# Medium metabolites of human ECT1/E6E7 cervical cells with versus without Acinetobacter lwoffii co-culture at 30 h

ECT1/E6E7 cells are human ectocervical epithelial cells immortalized with HPV16 E6/E7. Their culture supernatant after 30 h alone in DMEM with 10% fetal bovine serum was compared with that of the same cells co-cultured with the aerobic bacterium Acinetobacter lwoffii at a multiplicity of infection of 100. Metabolites were profiled by untargeted reverse-phase LC-MS in positive ion mode.

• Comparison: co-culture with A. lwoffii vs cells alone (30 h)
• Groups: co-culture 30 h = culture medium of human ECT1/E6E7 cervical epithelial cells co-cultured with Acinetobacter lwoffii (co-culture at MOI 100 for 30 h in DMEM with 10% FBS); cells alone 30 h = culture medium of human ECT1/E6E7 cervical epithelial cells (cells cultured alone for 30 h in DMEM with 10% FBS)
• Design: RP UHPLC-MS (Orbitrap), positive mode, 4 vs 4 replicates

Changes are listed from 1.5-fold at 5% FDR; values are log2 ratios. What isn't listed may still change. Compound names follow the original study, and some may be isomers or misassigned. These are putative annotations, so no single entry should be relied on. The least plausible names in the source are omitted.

Of 12 compounds compared, none was higher and 1 lower in “co-culture 30 h” than in “cells alone 30 h”.

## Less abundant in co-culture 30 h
name	log2 fold change	replicates agreeing	q
Folic acid	-0.6	4/4	0.0002

Folic acid, a DMEM ingredient, is modestly lower when the bacteria are present. Medium conditioned by the bacteria alone shows a similar shift, so the drop is best read as an effect of the bacteria themselves rather than of the host–bacteria interaction.